Thiamine pyrophosphate

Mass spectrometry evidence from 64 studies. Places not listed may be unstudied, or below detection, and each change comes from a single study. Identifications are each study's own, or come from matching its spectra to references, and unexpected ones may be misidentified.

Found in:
- liver (Mus musculus)	8 studies
- cultured cells (Staphylococcus aureus)	3 studies
- MDA-MB-231 cells (Homo sapiens)	2 studies
- brain (Mus musculus)	2 studies
- heart (Mus musculus)	2 studies
- liver (Rattus norvegicus)	2 studies
- skin (Ahaetulla prasina)	1 study
- leaf (Avena sativa)	1 study
- cultured cells (Candida albicans)	1 study
- cultured cells (Candida glabrata)	1 study
- CHO cells (Cricetulus griseus)	1 study
- cultured cells (Escherichia coli)	1 study
- erythroblasts (Homo sapiens)	1 study
- HEK293 cells (Homo sapiens)	1 study
- HCCLM3 cells (Homo sapiens)	1 study
- H1792 cells (Homo sapiens)	1 study
- U2OS cells (Homo sapiens)	1 study
- diabetic foot ulcer (Homo sapiens with Staphylococcus aureus)	1 study
- THLE-2 cells (Homo sapiens)	1 study
- left atrial appendage (Homo sapiens)	1 study
- monocytes (Homo sapiens)	1 study
- pluripotent stem cells (Homo sapiens)	1 study
- definitive endoderm (Homo sapiens)	1 study
- patient-derived xenograft tumor (Homo sapiens with Mus musculus)	1 study
- SCC13 cells (Homo sapiens)	1 study
- MCF-7 cells (Homo sapiens)	1 study
- glioblastoma xenograft (Homo sapiens with Mus musculus)	1 study
- ascending aorta (Homo sapiens)	1 study
- blood serum (Homo sapiens)	1 study
- THP-1 cells (Homo sapiens)	1 study
- pancreas (Homo sapiens)	1 study
- cultured cells (Klebsiella pneumoniae)	1 study
- cultured cells (Komagataella phaffii)	1 study
- anterior insular cortex (Macaca fascicularis)	1 study
- parietal cortex (Macaca fascicularis)	1 study
- primary visual cortex (Macaca fascicularis)	1 study
- bone marrow-derived dendritic cells (Mus musculus)	1 study
- hippocampus (Mus musculus)	1 study
- placenta (Mus musculus)	1 study
- hepatocellular carcinoma (Mus musculus)	1 study
- tumor-associated macrophages (Mus musculus)	1 study
- gastrocnemius muscle (Mus musculus)	1 study
- left ventricle (Mus musculus)	1 study
- liver tumor (Mus musculus)	1 study
- J2 macrophages (Mus musculus)	1 study
- J2 macrophages (Mus musculus with Cowpox virus)	1 study
- lens fiber cells (Mus musculus)	1 study
- prostate (Mus musculus)	1 study
- cerebral cortex (Mus musculus)	1 study
- embryonic fibroblasts (Mus musculus)	1 study
- striatum (Mus musculus)	1 study
- bone marrow-derived macrophages (Mus musculus)	1 study
- quadriceps muscle (Mus musculus)	1 study
- longissimus dorsi muscle (Ovis aries)	1 study
- kidney (Rattus norvegicus)	1 study
- INS-1 cells (Rattus norvegicus)	1 study
- NRK-49F cells (Rattus norvegicus)	1 study
- cultured cells (Saccharomyces cerevisiae)	1 study
- cultured cells (Salmonella enterica)	1 study
- cultured cells (Streptococcus pneumoniae)	1 study
- cultured cells (Streptococcus pyogenes)	1 study
- heart (Sus scrofa)	1 study

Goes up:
- ASN2 deletion vs wild type, in Candida glabrata cells cultured in DMEM for 3 h: 3.2-fold (n=6)
- ErbB2 knock-in plus ERRα knockout vs wild type, in hearts of 15-week-old male FVB mice: 1.9-fold (n=8)
- ErbB2 knock-in plus ERRα knockout vs ErbB2 knock-in alone, in hearts of 15-week-old male FVB mice: 1.6-fold (n=8)
- cowpox virus infection (MOI 0.5, 24 h) vs uninfected, in immortalized mouse J2 macrophages: 1.6-fold (n=6)
- RBP6 induction (day 2) vs uninduced, in procyclic-form Trypanosoma brucei 29.13 cells carrying tetracycline-inducible RBP6 overexpression, grown in glucose-free SDM-80: 2.3-fold (n=4)
- RBP6 induction (day 4) vs uninduced, in procyclic-form Trypanosoma brucei 29.13 cells carrying tetracycline-inducible RBP6 overexpression, grown in glucose-free SDM-80: 2.8-fold (n=4)
- RBP6 induction (day 6) vs uninduced, in procyclic-form Trypanosoma brucei 29.13 cells carrying tetracycline-inducible RBP6 overexpression, grown in glucose-free SDM-80: 2.2-fold (n=4)
- RBP6 induction (day 8) vs uninduced, in procyclic-form Trypanosoma brucei 29.13 cells carrying tetracycline-inducible RBP6 overexpression, grown in glucose-free SDM-80: 2.2-fold (n=3)

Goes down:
- 1 mM L-asparagine vs unsupplemented, both ASN2 deletion, in Candida glabrata cells cultured in DMEM for 3 h: 2.3-fold (n=6)
- pooled human serum (2 h) vs RPMI 1640 medium, strain AJ218, in cells of Klebsiella pneumoniae clinical isolate AJ218: 8.7-fold (n=6)
- pooled human serum (2 h) vs RPMI 1640 medium, strain KPC2, in cells of Klebsiella pneumoniae clinical isolate KPC2: 7.4-fold (n=6)
- definitive endoderm vs pluripotent stem cells, wild type, in definitive endoderm cells differentiated from human pluripotent stem cells vs human pluripotent stem cells: 1.8-fold (n=8)
- podophyllotoxin (20 mg/kg/day) vs control, in kidney of Sprague-Dawley rats: 1.7-fold (n=7)
- tetracycline vs saline, in liver of male ICR mice: 1.6-fold (n=7)